## Octadecadienedioic acid

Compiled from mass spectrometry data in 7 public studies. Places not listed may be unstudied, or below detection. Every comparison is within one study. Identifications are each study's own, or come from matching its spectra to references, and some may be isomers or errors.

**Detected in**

  blood plasma (Homo sapiens): 4 studies
  liver (Mus musculus): 1 study
  blood serum (Mus musculus): 1 study
  blood serum (Rattus norvegicus): 1 study

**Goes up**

  transplant recipients without GVHD (day 90) vs healthy sibling donors — human EDTA blood plasma from adults in HLA-identical sibling stem cell transplant pairs — 1.9-fold (n=30)